Title: Surface soil metabolites in karst primary forest versus grassland, southern China

This comparison spans the two ends of natural secondary succession on karst in Guangxi, southern China. Grassland is the early, herb-dominated stage, and primary forest is the mature, undisturbed tree stand. Surface soil (0–10 cm) was pooled from five cores per plot, sieved to remove roots and stones, extracted with methanol–water and profiled by untargeted reversed-phase LC-MS/MS in positive ion mode.

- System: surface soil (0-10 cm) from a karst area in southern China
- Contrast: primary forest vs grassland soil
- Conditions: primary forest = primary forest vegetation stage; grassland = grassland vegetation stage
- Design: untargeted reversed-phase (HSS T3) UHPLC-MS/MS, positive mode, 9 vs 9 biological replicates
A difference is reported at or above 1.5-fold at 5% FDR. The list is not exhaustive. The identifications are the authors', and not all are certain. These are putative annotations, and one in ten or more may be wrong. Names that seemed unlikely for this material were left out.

Of 22 compounds tested, 1 was higher and none lower in “primary forest” than in “grassland”.

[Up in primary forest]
Name,Fold change,Same direction in
LPC 18:1,2.1-fold,9/9

LPC 18:1, an oleoyl lysophosphatidylcholine, is higher in primary forest soil than in grassland soil. Lysophospholipids in soil come mainly from microbial and root membranes, so such differences may partly reflect how much living biomass the soil holds.